## Betonicine

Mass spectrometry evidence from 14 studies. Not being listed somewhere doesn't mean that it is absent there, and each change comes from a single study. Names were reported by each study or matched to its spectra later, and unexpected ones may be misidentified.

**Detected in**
blood plasma (Homo sapiens): 4 studies
blood serum (Mus musculus): 4 studies
blood plasma (Mus musculus): 2 studies
blood serum (Homo sapiens): 1 study
feces (Mus musculus): 1 study
fetal serum (Mus musculus): 1 study
brain (Mus musculus): 1 study
liver (Mus musculus): 1 study

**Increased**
brain tissue (cortex, hippocampus and thalamus) of male C57BL/6J mice; stroke ipsilateral vs sham, 1 day: 2.2x (n=6)

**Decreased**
venous blood serum of healthy adult men; natural bodybuilders vs untrained men, at rest: 16x (n=7)
blood serum of 87-week-old female C57BL/6J mice; calorie restriction (fasted overnight) vs ad libitum feeding (not fasted): 3.6x (n=8)
blood serum of 87-week-old female C57BL/6J mice; calorie restriction in two meals (fasted overnight) vs ad libitum feeding (not fasted): 2.8x (n=8)
blood serum of 87-week-old female C57BL/6J mice; 8 h time-restricted feeding (fasted overnight) vs ad libitum feeding (not fasted): 1.8x (n=7)
liver of C57BL/6 mice; postnatal day 56 vs postnatal day 21, vehicle-treated: 2.3x (n=6)